# Metabolites in stool of human mothers 3 months after delivery, positive-ion LC-MS

Mothers collected their own stool at home about three months after giving birth, froze it, and it was later extracted with methanol-water. The extracts were analysed by untargeted reverse-phase LC-MS in positive-ion mode. Compound names come from database matching.

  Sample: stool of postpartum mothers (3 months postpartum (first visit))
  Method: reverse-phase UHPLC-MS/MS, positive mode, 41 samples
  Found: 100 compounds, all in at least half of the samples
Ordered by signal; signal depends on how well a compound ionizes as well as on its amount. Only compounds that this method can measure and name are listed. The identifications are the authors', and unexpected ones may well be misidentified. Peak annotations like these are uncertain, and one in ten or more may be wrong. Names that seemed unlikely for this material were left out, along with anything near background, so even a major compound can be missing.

  Stercobilin
  Valine
  Tryptophan
  Hypoxanthine
  Deoxycarnitine
  7-Ketolithocholic acid
  Val-Leu
  Ile-Val
  Gly-Ile
  Riboflavin
  7-Methylguanine
  N2-Acetylornithine
  Citrulline
  Alanine
  Lys-Leu
  Sphinganine
  Thr-Val
  Lys-Val
  Gln-Leu
  LPC 18:2
  Tyr-Leu
  Ala-Pro
  Val-Ile
  Carnitine
  N-Acetylmuramic acid
  Guanine
  N6-Acetyllysine
  Histidine
  Gln-Val
  N-Acetylphenylalanine
  5-Hydroxyindoleacetic acid
  Asp-Leu
  Gly-Phe
  CAR 3:0
  Leu-Arg
  N-Acetylleucine
  Thr-Phe
  Ornithine
  Phe-Leu
  His-Trp
  Arg-Val
  N-Acetyltyrosine
  Asn-Val
  Spermidine
  Val-Val
  Glu-Trp
  Biotin
  Asp-Val
  Ile-Thr
  Ser-Phe
  Ile-Trp
  Arg-Leu
  LPE 18:2
  Indole-3-carboxylic acid
  Trp-Leu
  Daidzein
  Asn-Phe
  LPE 18:1
  SDMA
  CAR 2:0
  Met-Val
  Stercobilinogen
  Val-Phe
  Lys-Phe
  Pseudouridine
  Creatine
  Cytosine
  Arg-Phe
  4-Hydroxyproline
  Tyr-Phe
  LPE 18:0
  Glycine
  N-Acetylaspartic acid
  Lumichrome
  Leu-Val
  Gln-Lys
  Ala-Phe
  Dihydrodaidzein
  Lys-Ala
  Leu-Leu
  Deoxyguanosine
  Indole-3-acetic acid
  CAR 10:0
  Asp-Lys
  Cyclo(Pro-Tyr)
  2-Methylbutyrylcarnitine
  Serotonin
  CAR 14:0
  3-Methyluric acid
  Lys-Lys
  Thr-Trp
  Lacto-N-tetraose
  Asparagine
  Caffeine
  Ferulic acid
  CAR 8:0
  4-Hydroxybenzoic acid
  Cystine
  Tryptamine
  1,7-Dimethyluric acid

Stercobilin dominates. It is the brown pigment made when gut bacteria reduce bilirubin, and it gives adult stool its colour. Amino acids and many small peptides follow.